PC 34:4

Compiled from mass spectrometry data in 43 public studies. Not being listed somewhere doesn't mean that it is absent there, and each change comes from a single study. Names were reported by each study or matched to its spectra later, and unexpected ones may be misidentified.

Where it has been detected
  blood serum (Homo sapiens) — 6 studies
  liver (Mus musculus) — 5 studies
  blood plasma (Homo sapiens) — 3 studies
  shoot (Arabidopsis thaliana) — 2 studies
  blood plasma (Macaca mulatta with Plasmodium knowlesi) — 2 studies
  whole body (Anopheles coluzzii with Plasmodium falciparum) — 1 study
  root (Arabidopsis thaliana) — 1 study
  seedling (Arabidopsis thaliana) — 1 study
  wing (Bombyx mori) — 1 study
  young adult (Caenorhabditis elegans) — 1 study
  liver (Canis lupus familiaris) — 1 study
  cultured cells (Chaetoceros tenuissimus) — 1 study
  seed (Chenopodium album) — 1 study
  seed (Chenopodium formosanum) — 1 study
  seed (Chenopodium quinoa) — 1 study
  blood plasma (Gadus morhua) — 1 study
  Huh7 cells (Homo sapiens) — 1 study
  colorectal tumor (Homo sapiens) — 1 study
  neuroblastoma PDX-derived organoid cells (Homo sapiens) — 1 study
  gingiva (Homo sapiens) — 1 study
  OVCAR-8 cells (Homo sapiens) — 1 study
  colon (Macaca fascicularis) — 1 study
  blood plasma (Macaca fascicularis with Plasmodium knowlesi) — 1 study
  bone marrow plasma (Macaca fascicularis with Plasmodium knowlesi) — 1 study
  bone marrow plasma (Macaca mulatta with Plasmodium knowlesi) — 1 study
  gastrocnemius muscle (Mus musculus) — 1 study
  heart (Mus musculus) — 1 study
  inner ear (Mus musculus) — 1 study
  brown adipose tissue (Mus musculus) — 1 study
  ovary (Mytilus edulis) — 1 study
  testis (Mytilus edulis) — 1 study
  blood plasma (Rattus norvegicus) — 1 study
  leaf (Solanum lycopersicum) — 1 study
  berry (Vitis vinifera) — 1 study
  ocean water column (microbial community) — 1 study

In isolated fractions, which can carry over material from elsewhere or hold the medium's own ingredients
  bone marrow, blood plasma (Macaca mulatta with Plasmodium knowlesi) — 1 study
  hepatocytes, lipid droplets (Mus musculus) — 1 study

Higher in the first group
  EDTA blood plasma of adults | 6-month convalescence vs acute COVID-19 | 2.1-fold (n=117)
  human OVCAR-8 ovarian carcinoma cells | MBOAT7 sgRNA vs non-targeting sgRNA, both with MMD overexpression | 1.5-fold (n=3)

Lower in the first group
  EDTA blood plasma of adults | acute COVID-19 (at hospital admission) vs healthy controls | 1.9-fold (n=28)
  human blood serum | chronic hepatitis B immune tolerant phase vs healthy | 2-fold (n=18)
  human blood serum | chronic hepatitis B immune active phase vs healthy | 1.9-fold (n=12)
  human blood serum | chronic hepatitis B inactive carrier phase vs healthy | 1.6-fold (n=18)
  human blood serum | chronic hepatitis B HBeAg-negative phase vs healthy | 1.8-fold (n=18)
  serum of hospitalized COVID-19 patients | moderate vs mild COVID-19 | 1.6-fold (n=16)
  liver of female mice fed a high-fat, high-fructose, cholesterol-rich diet | hepatocyte PGC-1α4 overexpression vs Alb-Cre control, females on MASLD diet | 2.7-fold (n=10)
  liver of male mice fed a high-fat, high-fructose, cholesterol-rich diet | hepatocyte PGC-1α4 overexpression vs Alb-Cre control, males on MASLD diet | 2.4-fold (n=11)